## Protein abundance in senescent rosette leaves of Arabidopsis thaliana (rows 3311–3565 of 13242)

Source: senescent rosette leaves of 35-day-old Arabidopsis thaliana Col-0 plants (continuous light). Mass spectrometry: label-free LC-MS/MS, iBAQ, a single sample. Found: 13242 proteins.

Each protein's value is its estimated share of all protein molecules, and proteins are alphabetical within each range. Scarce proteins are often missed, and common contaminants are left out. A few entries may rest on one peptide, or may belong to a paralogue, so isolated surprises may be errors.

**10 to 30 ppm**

| symbol | accession | description |
| --- | --- | --- |
| 3AT2 | Q9LR73 | Coumaroyl-CoA:anthocyanidin 3-O-glucoside-6''-O-coumaroyltransferase 2 |
| 4CL1 | Q42524 | 4-coumarate--CoA ligase 1 |
| ABCB4 | O80725 | ABC transporter B family member 4 |
| ACH2 | F4HU51 | Acyl-CoA hydrolase 2 |
| AGO1 | O04379 | Protein argonaute 1 |
| AHASS1 | Q93YZ7 | Acetolactate synthase small subunit 1, chloroplastic |
| AKR4C10 | Q84TF0 | Aldo-keto reductase family 4 member C10 |
| AL3 | Q9M2B4 | PHD finger protein ALFIN-LIKE 3 |
| ALAAT2 | Q9LDV4 | Alanine aminotransferase 2, mitochondrial |
| ALDH2B7 | Q8S528 | Aldehyde dehydrogenase family 2 member B7, mitochondrial |
| ALDH3I1 | Q8W033 | Aldehyde dehydrogenase family 3 member I1, chloroplastic |
| AP5M | Q8W0Z6 | AP-5 complex subunit mu |
| APC1 | Q9FLS8 | Calcium-dependent mitochondrial ATP-magnesium/phosphate carrier protein 1 |
| APUM5 | Q9LJX4 | Pumilio homolog 5 |
| ARAC5 | Q38937 | Rac-like GTP-binding protein ARAC5 |
| ARASP2 | O23053 | Probable membrane metalloprotease ARASP2, chloroplastic |
| At1g01630 | AT1G01630 | Putative polyphosphoinositide binding protein |
| At1g03900 | Q681Q7 | Uncharacterized protein At1g03900 |
| At1g06760 | P26568 | Histone H1.1 |
| At1g09150 | AT1G09150 | (thale cress) hypothetical protein |
| At1g09870 | AT1G09870 | Multiple inositol polyphosphate phosphatase 1 |
| At1g10510 | AT1G10510 | Emb2004 |
| At1g12230 | AT1G12230 | transaldolase |
| At1g14210 | AT1G14210 | Uncharacterized protein |
| At1g17220 | Q9SHI1 | Translation initiation factor IF-2, chloroplastic |
| At1g17620 | AT1G17620 | (thale cress) hypothetical protein |
| At1g22410 | AT1G22410 | Phospho-2-dehydro-3-deoxyheptonate aldolase |
| AT1G25570 | AT1G25570 |  |
| At1g29380 | AT1G29380 | Carbohydrate-binding X8 domain superfamily protein |
| At1g43690 | AT1G43690 | Uncharacterized protein At1g43690 |
| At1g53760 | AT1G53760 | (thale cress) hypothetical protein |
| At1g59710 | AT1G59710 | Actin cross-linking protein (DUF569) |
| At1g63010 | Q2V4F9 | SPX domain-containing membrane protein At1g63010 |
| At1g75220 | Q9FRL3 | Sugar transporter ERD6-like 6 |
| At1g77550 | AT1G77550 | At1g77550 |
| At2g16710 | Q8LBM4 | Iron-sulfur assembly protein IscA-like 1, mitochondrial |
| At2g20390 | AT2G20390 | Cytochrome oxidase complex assembly protein |
| At2g23390 | AT2G23390 | Uncharacterized protein |
| At2g24395 | AT2G24395 | Uncharacterized protein |
| At2g27290 | AT2G27290 | At2g27290 |
| At2g27500 | Q9ZQG9 | Glucan endo-1,3-beta-glucosidase 14 |
| At2g31820 | AT2G31820 | Ankyrin repeat family protein |
| At2g34930 | AT2G34930 | Disease resistance family protein / LRR family protein |
| At2g35830 | AT2G35830 | AT2G35830 protein |
| At2g36290 | AT2G36290 | Alpha/beta-Hydrolases superfamily protein |
| At2g36835 | AT2G36835 | (thale cress) hypothetical protein |
| At2g36885 | AT2G36885 | Expressed protein |
| At2g38610 | Q9ZVI3 | KH domain-containing protein At2g38610 |
| At2g38710 | Q9ZVJ2 | Uncharacterized protein At2g38710 |
| AT2G40316 | AT2G40316 |  |
| At2g40730 | AT2G40730 | CTEXP |
| At2g41050 | AT2G41050 | PQ-loop repeat family protein / transmembrane family protein |
| At2g42770 | AT2G42770 | Expressed protein |
| At2g44525 | AT2G44525 | NADH dehydrogenase [ubiquinone] 1 alpha subcomplex assembly factor 3 |
| At2g44760 | AT2G44760 | Dihydroorotate dehydrogenase (DUF3598) |
| At2g47380 | O22912 | Probable cytochrome c oxidase subunit 5C-1 |
| At3g04930 | Q9CAV7 | Probable transcription factor At3g04930 |
| AT3G05000 | AT3G05000 |  |
| At3g07320 | AT3G07320 | glucan endo-1,3-beta-D-glucosidase |
| At3g08943 | AT3G08943 | ARM repeat superfamily protein |
| At3g12130 | Q9C7C3 | Zinc finger CCCH domain-containing protein 36 |
| At3g17740 | AT3G17740 | At3g17740 |
| At3g18270 | AT3G18270 | Dipeptide epimerase |
| At3g18580 | AT3G18580 | (thale cress) hypothetical protein |
| At3g19360 | Q9LT81 | Zinc finger CCCH domain-containing protein 39 |
| At3g46220 | Q9LX73 | E3 UFM1-protein ligase 1 homolog |
| At3g52570 | AT3G52570 | AT3g52570/F22O6_50 |
| At3g52610 | AT3G52610 | GATA zinc finger protein |
| At3g59500 | AT3G59500 | Integral membrane HRF1 family protein |
| At3g60440 | AT3G60440 | Phosphoglycerate mutase family protein |
| At3g61200 | AT3G61200 | Thioesterase domain-containing protein |
| At4g02010 | AT4G02010 | AT4g02010/T10M13_2 |
| AT4G02120 | AT4G02120 |  |
| At4g02480 | AT4G02480 | Uncharacterized protein At4g02480 |
| At4g05150 | AT4G05150 | Uncharacterized protein AT4g05150 |
| At4g10140 | AT4G10140 | (thale cress) hypothetical protein |
| At4g12790 | AT4G12790 | GPN-loop GTPase 3 |
| At4g12830 | AT4G12830 | AT4g12830/T20K18_180 |
| At4g15390 | AT4G15390 | HSR201 like protein |
| At4g16180 | AT4G16180 | Uncharacterized protein |
| At4g17085 | AT4G17085 | Membrane lipoprotein |
| At4g21570 | AT4G21570 | Organic solute transporter ostalpha protein (DUF300) |
| AT4G23820 | AT4G23820 |  |
| At4g27640 | AT4G27640 | AT4G27640 protein |
| At4g32285 | Q8S9J8 | Probable clathrin assembly protein At4g32285 |
| At4g32590 | AT4G32590 | 2Fe-2S ferredoxin-type domain-containing protein |
| At4g33540 | AT4G33540 | Metallo-beta-lactamase family protein |
| At4g35905 | AT4G35905 | Protein preY, mitochondrial |
| At4g36440 | AT4G36440 | G-protein coupled receptor |
| At4g37210 | AT4G37210 | Tetratricopeptide SHNi-TPR domain-containing protein |
| At4g38040 | AT4G38040 | AT4G38040 protein |
| At4g38225 | AT4G38225 | Glycerol kinase |
| At5g03430 | AT5G03430 | FAD synthase |
| At5g04420 | AT5G04420 | Acyl-CoA-binding domain-containing protein |
| At5g16940 | AT5G16940 | Carbon-sulfur lyase |
| At5g20060 | AT5G20060 | Alpha/beta-Hydrolases superfamily protein |
| At5g20400 | AT5G20400 | (thale cress) hypothetical protein |
| At5g23575 | AT5G23575 | Uncharacterized protein At5g23575 |
| AT5G23950 | AT5G23950 |  |
| At5g24460 | AT5G24460 | Uncharacterized protein |
| At5g27430 | Q53YF3 | Signal peptidase complex subunit 3B |
| At5g28830 | AT5G28830 | Calcium-binding EF hand family protein |
| At5g34885 | AT5G34885 | Inhibitor/lipid-transfer protein/seed storage 2S albumin superfamily protein (DUF784) |
| At5g40190 | AT5G40190 | RNA ligase/cyclic nucleotide phosphodiesterase family protein |
| At5g41050 | AT5G41050 | (thale cress) hypothetical protein |
| At5g41870 | AT5G41870 | At5g41870 |
| At5g47330 | AT5G47330 | Uncharacterized protein |
| At5g47840 | Q9FIJ7 | Adenylate kinase 2, chloroplastic |
| At5g48440 | AT5G48440 | FAD-dependent oxidoreductase domain-containing protein 1 |
| AT5G51400 | AT5G51400 |  |
| At5g52320 | AT5G52320 | CYP96A4 |
| At5g53650 | AT5G53650 | Transmembrane protein |
| At5g61240 | AT5G61240 | Cf-5 disease resistance protein-like |
| At5g67490 | AT5G67490 | Succinate dehydrogenase assembly factor 4, mitochondrial |
| ATEXO70D2 | AT1G54090 |  |
| BCA5 | Q94CE3 | Beta carbonic anhydrase 5, chloroplastic |
| BGLU8 | Q67XN2 | Beta-glucosidase 8 |
| BIG3 | Q9LPC5 | Brefeldin A-inhibited guanine nucleotide-exchange protein 3 |
| BXL5 | Q9LJN4 | Probable beta-D-xylosidase 5 |
| CABIN1 | F4JV59 | Calcineurin-binding protein 1 |
| CBSDUF1 | Q67XQ0 | DUF21 domain-containing protein At4g14240 |
| CCaP1 | Q9SXE9 | Cytosolic calcium-binding protein 1 |
| CKA2 | Q08466 | Casein kinase II subunit alpha-2 |
| CLPX1 | Q9FK07 | CLP protease regulatory subunit CLPX1, mitochondrial |
| CML42 | Q9SVG9 | Calcium-binding protein CML42 |
| COV1 | F4IUE7 | Protein CONTINUOUS VASCULAR RING 1 |
| CP12-2 | Q9LZP9 | Calvin cycle protein CP12-2, chloroplastic |
| CPK21 | Q9ZSA2 | Calcium-dependent protein kinase 21 |
| CPN60B2 | Q9LJE4 | Chaperonin 60 subunit beta 2, chloroplastic |
| CRWN4 | Q9FLH0 | Protein CROWDED NUCLEI 4 |
| CTL1 | Q9MA41 | Chitinase-like protein 1 |
| CTPA2 | O23614 | Carboxyl-terminal-processing peptidase 2, chloroplastic |
| CUL1 | Q94AH6 | Cullin-1 |
| CUTA | P93009 | Protein CutA, chloroplastic |
| CXE13 | Q9SMM9 | Probable carboxylesterase 13 |
| CXE7 | Q9ZQ91 | Probable carboxylesterase 7 |
| CYB | Q9FVU0 | Transmembrane emp24 domain-containing protein p24delta4 |
| CYP71A22 | Q9STL1 | Cytochrome P450 71A22 |
| CYP94D2 | AT3G56630 |  |
| CYTC-2 | Q9T0G2 | Cytochrome c-2 |
| DGK5 | Q9C5E5 | Diacylglycerol kinase 5 |
| DGK7 | F4JQ95 | Diacylglycerol kinase 7 |
| EHD1 | Q94CF0 | EH domain-containing protein 1 |
| ERF1-3 | P35614 | Eukaryotic peptide chain release factor subunit 1-3 |
| EXO84B | Q9LTB0 | Exocyst complex component EXO84B |
| FAO4B | Q94BP3 | Long-chain-alcohol oxidase FAO4B |
| FER | Q9SCZ4 | Receptor-like protein kinase FERONIA |
| FTSH11 | Q9FGM0 | ATP-dependent zinc metalloprotease FTSH 11, chloroplastic/mitochondrial |
| FTSH3 | Q84WU8 | ATP-dependent zinc metalloprotease FTSH 3, mitochondrial |
| FUC1 | Q8GW72 | Alpha-L-fucosidase 1 |
| GEBPL | Q9SB42 | GLABROUS1 enhancer-binding protein-like |
| GGPPS1 | P34802 | Heterodimeric geranylgeranyl pyrophosphate synthase large subunit 1, chloroplastic |
| GMII | Q9LFR0 | Alpha-mannosidase 2 |
| GRV2 | F4IVL6 | DnaJ homolog subfamily C GRV2 |
| GSTU10 | Q9CA57 | Glutathione S-transferase U10 |
| GSTU4 | Q9ZW27 | Glutathione S-transferase U4 |
| HIPL2 | Q94F08 | HIPL2 protein |
| HISN3 | O82782 | 1-(5-phosphoribosyl)-5-[(5-phosphoribosylamino)methylideneamino] imidazole-4-carboxamide isomerase HISN3, chloroplastic |
| HO1 | O48782 | Heme oxygenase 1, chloroplastic |
| HPR3 | Q9LE33 | Glyoxylate/hydroxypyruvate reductase HPR3 |
| HSP70-16 | Q9SAB1 | Heat shock 70 kDa protein 16 |
| HSR4 | Q8VZG2 | Protein HYPER-SENSITIVITY-RELATED 4 |
| IPMS2 | Q9C550 | 2-isopropylmalate synthase 2, chloroplastic |
| ITPK4 | O80568 | Inositol 1,3,4-trisphosphate 5/6-kinase 4 |
| JMJ30 | Q8RWR1 | Lysine-specific demethylase JMJ30 |
| KIC | Q9ZPX9 | Calcium-binding protein KIC |
| LCKB2 | O82359 | Sphingoid long-chain bases kinase 2, mitochondrial |
| LKHA4 | Q9FY49 | Leucine aminopeptidase |
| LTO1 | Q8L540 | Thiol-disulfide oxidoreductase LTO1 |
| LURP1 | Q9ZQR8 | Protein LURP1 |
| MES9 | O23171 | Methylesterase 9 |
| MFDX2 | Q8S904 | Adrenodoxin-like protein 2, mitochondrial |
| ML5 | Q8VWF5 | Protein MEI2-like 5 |
| MNS2 | Q8H116 | Mannosyl-oligosaccharide 1,2-alpha-mannosidase MNS2 |
| MNS3 | Q93Y37 | Mannosyl-oligosaccharide 1,2-alpha-mannosidase MNS3 |
| MOCS2 | O22827 | Molybdopterin synthase catalytic subunit |
| MRS2-11 | Q058N4 | Magnesium transporter MRS2-11, chloroplastic |
| MSRB1 | Q9C8M2 | Peptide methionine sulfoxide reductase B1, chloroplastic |
| NAS3 | O80483 | Nicotianamine synthase 3 |
| NEET | Q9FLI7 | CDGSH iron-sulfur domain-containing protein NEET |
| NPF2.11 | Q9LV10 | Protein NRT1/ PTR FAMILY 2.11 |
| NRPB5A | O81098 | DNA-directed RNA polymerases II and IV subunit 5A |
| NUDT15 | Q8GYB1 | Nudix hydrolase 15, mitochondrial |
| NUDT23 | P93740 | Nudix hydrolase 23, chloroplastic |
| OPR2 | Q8GYB8 | 12-oxophytodienoate reductase 2 |
| OTU1 | Q8LG98 | OVARIAN TUMOR DOMAIN-containing deubiquitinating enzyme 1 |
| OVA2 | Q8RXK8 | Isoleucine--tRNA ligase, chloroplastic/mitochondrial |
| PAF2 | O23712 | Proteasome subunit alpha type-1-B |
| PAPP5 | Q84XU2 | Serine/threonine-protein phosphatase 5 |
| PAS1 | Q7DMA9 | Peptidyl-prolyl cis-trans isomerase PASTICCINO1 |
| PDIL5-4 | Q9T042 | Protein disulfide-isomerase 5-4 |
| PEX14 | Q9FXT6 | Peroxisomal membrane protein PEX14 |
| PIP2-3 | P30302 | Aquaporin PIP2-3 |
| PKP3 | Q93Z53 | Plastidial pyruvate kinase 3, chloroplastic |
| PLIM2A | O80839 | LIM domain-containing protein PLIM2a |
| PLR1 | Q56Y42 | Pyridoxal reductase, chloroplastic |
| PMEI11 | Q9STY5 | Pectinesterase inhibitor 11 |
| POT3 | Q9FE38 | Potassium transporter 3 |
| PPD2 | Q8VY52 | PsbP domain-containing protein 2, chloroplastic |
| PRMT10 | Q9MAT5 | Protein arginine N-methyltransferase PRMT10 |
| PRMT14 | A3KPF2 | Probable histone-arginine methyltransferase 1.4 |
| PRP31 | Q8RXN6 | U4/U6 small nuclear ribonucleoprotein Prp31 homolog |
| PUB62 | Q6DBN5 | U-box domain-containing protein 62 |
| PUX8 | F4JPR7 | Plant UBX domain-containing protein 8 |
| PVA41 | Q1ECE0 | Vesicle-associated protein 4-1 |
| PVA42 | Q8VYN2 | Vesicle-associated protein 4-2 |
| RABA2A | O04486 | Ras-related protein RABA2a |
| RAF24 | O64768 | RAF-like serine/threonine-protein kinase 24 |
| RANBPM | F4HYD7 | Ran-binding protein M homolog |
| RBG3 | Q9FNR1 | Glycine-rich RNA-binding protein 3, mitochondrial |
| RBG6 | Q9FZ84 | Small ribosomal subunit protein mS86 |
| RGGC | Q9LVT8 | RGG repeats nuclear RNA binding protein C |
| RLP23 | O48849 | Receptor like protein 23 |
| RPL9D | Q9SZX9 | Large ribosomal subunit protein uL6x |
| RPP0C | P57691 | Large ribosomal subunit protein uL10x |
| RPP1A | Q8LCW9 | Large ribosomal subunit protein P1w |
| rps15 | P56805 | Small ribosomal subunit protein uS15c |
| RPS21B | Q9M337 | Small ribosomal subunit protein eS21z |
| RRA3 | Q9LN62 | Arabinosyltransferase RRA3 |
| SAC7 | Q9C5G5 | Phosphoinositide phosphatase SAC7 |
| SCPL10 | O64810 | Serine carboxypeptidase-like 10 |
| SCPL27 | Q9SFB5 | Serine carboxypeptidase-like 27 |
| SDH3-1 | AT5G09600 |  |
| SEC6 | Q94AI6 | Exocyst complex component SEC6 |
| SH3P1 | Q9C865 | SH3 domain-containing protein 1 |
| SKP1A | Q39255 | SKP1-like protein 1A |
| sks17 | AT5G66920 |  |
| SNAP33 | Q9S7P9 | SNAP25 homologous protein SNAP33 |
| SNX2A | Q8L5Z7 | Sorting nexin 2A |
| SOT12 | P52839 | Cytosolic sulfotransferase 12 |
| SPP | Q9FIH8 | Stromal processing peptidase, chloroplastic |
| SPS4 | F4JLK2 | Sucrose-phosphate synthase 4 |
| STR18 | Q9FKW8 | Thiosulfate sulfurtransferase 18 |
| SUC2 | Q39231 | Sucrose transport protein SUC2 |
| SYNC3 | Q9SSK1 | Asparagine--tRNA ligase, cytoplasmic 3 |
| SYP51 | Q9SA23 | Syntaxin-51 |
| TENA_E | Q9ASY9 | Bifunctional TENA-E protein |
| TFCB | Q67Z52 | Tubulin-folding cofactor B |
| TIM10 | Q9ZW33 | Mitochondrial import inner membrane translocase subunit TIM10 |
| TIM50 | Q8VYE2 | Mitochondrial import inner membrane translocase subunit TIM50 |
| TOL3 | Q9LPL6 | TOM1-like protein 3 |
| TPR1 | AT4G30480 |  |
| TTL | Q9LVM5 | Uric acid degradation bifunctional protein TTL |
| U2AF35A | Q9S709 | Splicing factor U2af small subunit A |
| UBA2A | Q9LES2 | UBP1-associated protein 2A |
| UFD1 | AT2G21270 |  |
| UGT73B4 | Q7Y232 | UDP-glycosyltransferase 73B4 |
| UPL2 | Q8H0T4 | E3 ubiquitin-protein ligase UPL2 |
| VPS33 | Q94KJ7 | Vacuolar protein-sorting-associated protein 33 homolog |
| WAK1 | Q39191 | Wall-associated receptor kinase 1 |
| WEB1 | O48724 | Protein WEAK CHLOROPLAST MOVEMENT UNDER BLUE LIGHT 1 |
| XERO2 | P42758 | Dehydrin Xero 2 |
| ycf3 | P61843 | Photosystem I assembly protein Ycf3 |
| ZFN1 | Q8GXX7 | Zinc finger CCCH domain-containing protein 33 |
| ZIP11 | Q94EG9 | Zinc transporter 11 |